# Polar metabolites detected in mouse liver by positive-mode HILIC LC-MS

The right liver lobe of control mice from a study of the anaesthetic etomidate was profiled by untargeted HILIC LC-MS in positive ion mode. Etomidate is an imidazole-based intravenous anaesthetic acting on GABA-A receptors. The control animals received no drug.

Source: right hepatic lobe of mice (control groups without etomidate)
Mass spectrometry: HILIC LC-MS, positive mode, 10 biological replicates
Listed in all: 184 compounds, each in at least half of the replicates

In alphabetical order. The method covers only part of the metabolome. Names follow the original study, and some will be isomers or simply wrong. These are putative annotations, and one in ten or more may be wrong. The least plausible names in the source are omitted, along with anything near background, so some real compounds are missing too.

1-Methylguanosine
1-Methylhistamine
1-Methylhistidine
1-Methylnicotinamide
3-Hydroxyisovalerylcarnitine
3-Methylglutarylcarnitine
3-Methylhistidine
3-Ureidoisobutyric acid
4-Guanidinobutanoic acid
Acetyl-CoA
Adenosine
ADMA
ADP
ADP-ribose
Ala-Gln
Ala-His
Ala-Leu
Ala-Ser
Ala-Thr
Alanine
AMP
Anserine
Arg-Ala
Arg-Asn
Arg-Asp
Arg-Gln
Arg-Glu
Arg-Phe
Arg-Pro
Arg-Ser
Arg-Thr
Arg-Val
Arginine
Argininosuccinic acid
Asn-Arg
Asn-Gln
Asp-Arg
Asp-His
Asparagine
Aspartic acid
ATP
Betaine
Biopterin
CAR 10:0
CAR 12:0
CAR 12:1
CAR 14:0
CAR 14:1
CAR 16:0
CAR 16:1
CAR 18:0
CAR 18:1
CAR 20:4
CAR 3:0
CAR 4:0
CAR 5:0
CAR 6:0
CAR 8:0
Carnitine
Carnosine
CDP-choline
CDP-ethanolamine
Cer 18:1;O2/16:0
Cer 18:1;O2/24:0
CMP
Coenzyme A
Creatine
Creatinine
Cys-Ala
Cysteine-glutathione disulfide
Cytidine
Dimethylglycine
FMN
Fructose 6-phosphate
GABA
GDP
Gln-Gln
Gln-Lys
Glu-Arg
Glu-Lys
Glu-Ser
Glutarylcarnitine
Gly-Arg
Glycerophosphocholine
Glycerophosphoethanolamine
Glycine
GMP
Guanidoacetic acid
Guanine
Guanosine
His-Arg
Histamine
Hypotaurine
Ile-Asn
Ile-Cys
Ile-Gln
Ile-Pro
Ile-Thr
Ile-Trp
Ile-Tyr
Inosine
Leu-Ala
Leu-His
Leu-Phe
Leucine
LPC 14:0
LPC 16:0
LPC 16:1
LPC 17:0
LPC 18:0
LPC 18:1
LPC 18:2
LPC 18:3
LPC 22:6
LPC O-16:0
LPC O-18:0
LPC O-18:1
LPC P-16:0
LPE 16:1
LPE 18:0
LPE 18:1
LPE 20:3
LPE P-16:0
LPI 18:0
LPI 18:2
LPI 20:4
LPS 18:0
LPS 18:1
Lysine
Maltose
Methionine
Methylimidazoleacetic acid
N-Acetylarginine
N1-Methyl-4-pyridone-3-carboxamide
N6,N6,N6-Trimethyllysine
N6,N6-Dimethyllysine
N6-Methyllysine
NADH
NMN
Ophthalmic acid
Ornithine
PC 14:0_16:0
PC 16:0_18:1
PC 16:0_20:4
PC 16:0_20:5
PC 16:1_22:6
PC 18:0_18:3
PC 18:1_18:1
PC 32:2
PC 38:6
PC 40:8
PC O-16:0/18:1
PC O-16:0/20:4
PC O-18:1_22:6
Phe-Ala
Phenylalanine
Phosphocholine
Phosphoethanolamine
Pipecolic acid
Pro-Hyp
Proline
PS 18:0_22:6
Pyridoxamine 5'-phosphate
Riboflavin
S-Adenosylhomocysteine
SM 18:1;O2/18:0
SM 18:1;O2/20:0
SM 34:1;O2
SPB 18:0;O2
Sphingosine
Taurochenodeoxycholic acid
TG 18:2_18:2_18:2
TG 50:1
Thiamine
Thiamine monophosphate
Thiamine pyrophosphate
Threonine
Thymine
Trimethylamine N-oxide
Tryptophan
Tyrosine
UDP-N-acetylglucosamine
UMP
Xanthosine

The list reflects hepatic metabolism. It includes a series of acylcarnitines from short to long chain, free coenzyme A and acetyl-CoA, and urea-cycle intermediates: argininosuccinic acid, ornithine and arginine. Glycerophospholipid precursors such as phosphocholine, CDP-choline and CDP-ethanolamine appear alongside the taurine-conjugated bile acid taurochenodeoxycholic acid.